LPE P-16:0

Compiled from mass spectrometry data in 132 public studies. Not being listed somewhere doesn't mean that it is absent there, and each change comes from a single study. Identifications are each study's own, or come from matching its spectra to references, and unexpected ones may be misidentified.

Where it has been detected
blood plasma (Homo sapiens)  14 studies
blood serum (Mus musculus)  14 studies
liver (Mus musculus)  8 studies
feces (Mus musculus)  5 studies
blood serum (Rattus norvegicus)  4 studies
blood plasma (Mus musculus)  3 studies
brain (Mus musculus)  3 studies
hippocampus (Mus musculus)  3 studies
feces (Homo sapiens)  2 studies
saliva (Homo sapiens)  2 studies
cerebral cortex (Mus musculus)  2 studies
esophagus (Rattus norvegicus)  2 studies
blood serum (Sus scrofa)  2 studies
intestinal contents (Acrossocheilus fasciatus)  1 study
liver (Aquarana catesbeiana)  1 study
polyp (Aurelia coerulea)  1 study
polyp (Aurelia coerulea with Bacillus paramycoides)  1 study
blood plasma (Bos taurus)  1 study
blood serum (Bos taurus)  1 study
antler tip mesenchyme (Cervus nippon)  1 study
brain (Eleutheronema tetradactylum)  1 study
blood plasma (Gallus gallus)  1 study
blood plasma (Gallus gallus with Mycoplasma synoviae)  1 study
jejunal contents (Gallus gallus)  1 study
HCT116 cells (Homo sapiens)  1 study
liver (Homo sapiens)  1 study
semen (Homo sapiens)  1 study
HONE-1 cells (Homo sapiens)  1 study
CEM-T4 cells (Homo sapiens)  1 study
Jurkat cells (Homo sapiens)  1 study
MOLT-4 cells (Homo sapiens)  1 study
ED cells (Homo sapiens)  1 study
MT-4 cells (Homo sapiens)  1 study
TL-Om1 cells (Homo sapiens)  1 study
colorectal tumor (Homo sapiens)  1 study
nasal lavage fluid (Homo sapiens)  1 study
aortic valve (Homo sapiens)  1 study
bronchoalveolar lavage fluid (Homo sapiens)  1 study
skeletal muscle (Homo sapiens)  1 study
heart left ventricle (Homo sapiens)  1 study
HK-2 cells (Homo sapiens)  1 study
A549 cells (Homo sapiens)  1 study
HEK293 cells (Homo sapiens)  1 study
NCI-H460 cells (Homo sapiens)  1 study
HEC-1-B cells (Homo sapiens)  1 study
blood serum (Homo sapiens)  1 study
left atrial appendage (Homo sapiens)  1 study
skin fibroblasts (Homo sapiens)  1 study
tear fluid (Homo sapiens)  1 study
786-O xenograft tumor (Homo sapiens with Mus musculus)  1 study
glioma cells (Homo sapiens)  1 study
bronchial epithelial lining fluid (Homo sapiens)  1 study
sputum (Homo sapiens)  1 study
Ramos cells (Homo sapiens)  1 study
urine (Homo sapiens)  1 study
meningioma (Homo sapiens)  1 study
H9 embryonic stem cells (Homo sapiens)  1 study
SW1990 cells (Homo sapiens)  1 study
anterior insular cortex (Macaca fascicularis)  1 study
parietal cortex (Macaca fascicularis)  1 study
primary visual cortex (Macaca fascicularis)  1 study
lung (Mus musculus)  1 study
sperm (Mus musculus)  1 study
tumor-associated macrophages (Mus musculus)  1 study
oral squamous cell carcinoma (Mus musculus)  1 study
gastrocnemius muscle (Mus musculus)  1 study
colon contents (Mus musculus)  1 study
hepatocellular carcinoma (Mus musculus)  1 study
BV-2 cells (Mus musculus)  1 study
intestinal contents (Mus musculus)  1 study
frontal lobe (Mus musculus)  1 study
skin wound (Mus musculus)  1 study
skin (Mus musculus)  1 study
intestine (Mus musculus)  1 study
heart (Mus musculus)  1 study
colon (Mus musculus)  1 study
NIH-3T3 cells (Mus musculus)  1 study
lens fiber cells (Mus musculus)  1 study
epididymal white adipose tissue (Mus musculus)  1 study
skeletal muscle (Mus musculus)  1 study
visceral white adipose tissue (Mus musculus)  1 study
forebrain (Mus musculus with Toxoplasma gondii)  1 study
embryonic stem cells (Mus musculus)  1 study
brown adipose tissue (Mus musculus)  1 study
articular cartilage (Mus musculus)  1 study
alveolar macrophages (Mus musculus)  1 study
liver (Rattus norvegicus)  1 study
colon (Rattus norvegicus)  1 study
cecal content (Rattus norvegicus)  1 study
feces (Rattus norvegicus)  1 study
blood plasma (Rattus norvegicus)  1 study
CTX TNA2 cells (Rattus norvegicus)  1 study
intestine (Seriola dumerili)  1 study
biceps femoris muscle (Sus scrofa)  1 study
backfat (Sus scrofa)  1 study
abdominal subcutaneous adipose tissue (Sus scrofa)  1 study
perivascular adipose tissue (Sus scrofa)  1 study
bone marrow adipose tissue (Sus scrofa)  1 study
mesenteric adipose tissue (Sus scrofa)  1 study
epicardial adipose tissue (Sus scrofa)  1 study
intermuscular adipose tissue (Sus scrofa)  1 study
mammary adipose tissue (Sus scrofa)  1 study
pericardial adipose tissue (Sus scrofa)  1 study
spleen-associated adipose tissue (Sus scrofa)  1 study
subcutaneous adipose tissue (Sus scrofa)  1 study
longissimus dorsi muscle (Sus scrofa)  1 study
heart (Sus scrofa)  1 study
ileum (Sus scrofa)  1 study
semen (Tursiops truncatus)  1 study
seminal plasma (Tursiops truncatus)  1 study

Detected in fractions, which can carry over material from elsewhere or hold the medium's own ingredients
gastric cancer organoids, culture medium (Homo sapiens)  1 study
U251 cells, Golgi apparatus (Homo sapiens)  1 study
U251 cells, endoplasmic reticulum (Homo sapiens)  1 study
brain, Golgi apparatus (Homo sapiens)  1 study

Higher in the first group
endoplasmic reticulum-enriched fractions from human U251 glioma cells; IDH1 R132H vs IDH1 wild-type: 6.1× (n=3)
endoplasmic reticulum-enriched fractions from human U251 glioma cells; IDH1 R132C vs IDH1 wild-type: 4.1× (n=3)

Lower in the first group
human A549 lung carcinoma cells; Newcastle disease virus infection (MOI 3, 24 h) vs mock: 1.7× (n=5)
knee articular cartilage of wild-type male mice; 18-month-old vs 2-month-old: 1.7× (n=6)
EDTA blood plasma of adults; transplant recipients at acute GvHD onset vs healthy sibling donors: 1.5× (n=12)
blood serum of LPS-treated mice; high-fat diet vs normal diet, both with LPS: 1.6× (n=6)
SV40 large T-immortalized mouse embryonic fibroblasts; A769662 (8 h) vs DMSO: 1.7× (n=3)
human HCT116 colorectal cancer cells; ECI2 overexpression vs negative control vector: 1.7× (n=3)
intestine of C57BL/6 mice; LPS-induced sepsis vs untreated: 5.7× (n=7)

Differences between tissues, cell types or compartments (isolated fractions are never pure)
Homo sapiens U251 cells; endoplasmic reticulum vs Golgi apparatus: 2.2× lower (n=3)